# Seminal plasma metabolites in gonadotropin-treated men with idiopathic hypogonadotropic hypogonadism versus healthy men, positive-mode LC-MS

Men with idiopathic hypogonadotropic hypogonadism lack normal GnRH-driven secretion of LH and FSH, so testosterone and sperm production stay low unless they are treated. Gonadotropin therapy can start spermatogenesis, but the testes and accessory glands may remain less developed than in healthy men. Seminal plasma from treated patients and healthy men was compared by untargeted LC-MS in positive ion mode.

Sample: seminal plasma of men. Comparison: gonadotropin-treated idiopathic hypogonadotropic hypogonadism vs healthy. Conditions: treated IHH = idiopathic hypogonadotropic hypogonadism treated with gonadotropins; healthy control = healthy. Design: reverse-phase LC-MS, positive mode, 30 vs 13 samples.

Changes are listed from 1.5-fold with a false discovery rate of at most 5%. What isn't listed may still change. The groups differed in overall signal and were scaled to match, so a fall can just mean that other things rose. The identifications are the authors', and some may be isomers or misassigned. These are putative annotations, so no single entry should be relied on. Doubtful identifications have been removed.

Of 104 compounds tested, 16 were higher and 15 lower in “treated IHH” than in “healthy control”.

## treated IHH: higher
Molecule	Factor	Replicates agreeing	q
Asn-Asp	3.6-fold	29/30	7e-05
Leu-Pro	3.6-fold	28/30	2e-05
Asn-Gln	3.5-fold	25/30	0.0002
Asp-Leu	3.1-fold	27/30	0.0002
Methionine	3-fold	28/30	2e-05
Arg-Pro	2.5-fold	27/30	0.0003
Phenylalanine	1.9-fold	28/30	1e-05
Lys-Pro	1.8-fold	26/30	0.007
Glutamine	1.8-fold	29/30	4e-07
Arg-Gln	1.8-fold	28/30	0.0008
Hypoxanthine	1.7-fold	26/30	0.0006
Creatine	1.7-fold	30/30	5e-05
Glutamic acid	1.6-fold	26/30	0.01
Lys-Gln	1.6-fold	27/30	0.0005
Arg-His	1.5-fold	26/30	0.004
Asn-Arg	1.5-fold	28/30	0.006

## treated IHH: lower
Name	Factor	Replicates agreeing	q
PC 16:0_22:6	13-fold	30/30	1e-10
PE 18:0_22:6	13-fold	30/30	2e-06
PC 18:0_22:6	5-fold	29/30	2e-07
PE 16:0_22:6	3.7-fold	30/30	5e-12
CAR 18:2	3.3-fold	28/30	0.0002
CAR 12:0	3.1-fold	29/30	2e-06
Betaine	2.9-fold	30/30	3e-07
CAR 14:0	2.6-fold	28/30	4e-05
CAR 18:0	2.6-fold	28/30	0.0002
SM 18:1;O2/18:1	2.3-fold	26/30	0.0002
CAR 16:0	2.2-fold	27/30	0.002
CAR 18:1	2-fold	28/30	0.001
PC 16:0_18:2	1.9-fold	28/30	2e-05
Deoxyadenosine	1.6-fold	26/30	0.003
Sphingosine	1.5-fold	24/30	0.05

The largest decreases are in phosphatidylcholines and phosphatidylethanolamines carrying docosahexaenoate (22:6), with PC 16:0_22:6 and PE 18:0_22:6 about 13-fold lower. Long-chain acylcarnitines and betaine are also lower. Increases are mostly small peptides and free amino acids. Sperm membranes are rich in 22:6 phospholipids, so lower sperm numbers in treated men may account for part of the lipid difference.